**Spiroindolone NITD246 after 60 minutes in Plasmodium falciparum trophozoites: negative-mode metabolomics**

Magnetically enriched P. falciparum 3D7 trophozoites in human red blood cells were exposed to the spiroindolone NITD246 at ten times its IC50, or to DMSO, for one hour. This is one time point of a series designed to catch early metabolic effects of fast-killing drugs. Spiroindolones inhibit the parasite sodium pump PfATP4. Trophozoites digest host hemoglobin in their food vacuole, releasing short peptides.

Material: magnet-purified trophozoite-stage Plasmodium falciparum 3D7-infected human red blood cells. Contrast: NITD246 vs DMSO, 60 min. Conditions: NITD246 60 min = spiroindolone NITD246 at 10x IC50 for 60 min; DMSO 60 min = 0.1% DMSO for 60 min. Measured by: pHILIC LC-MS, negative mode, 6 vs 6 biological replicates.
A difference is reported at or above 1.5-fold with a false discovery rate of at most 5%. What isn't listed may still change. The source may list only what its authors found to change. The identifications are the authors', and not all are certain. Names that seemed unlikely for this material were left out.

Of 3 compounds tested, none was higher and 1 lower in “NITD246 60 min” than in “DMSO 60 min”.

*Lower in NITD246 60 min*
{"compound": "Leu-Phe", "fold": "1.6-fold", "consistent_replicates": "6/6"}

The dipeptide annotated Leu-Phe is lower after treatment. The annotation is putative, and isomeric dipeptides such as Ile-Phe or Phe-Leu cannot be told apart by mass alone. The replicates are triplicate cultures from two independent biological experiments, not six independent ones.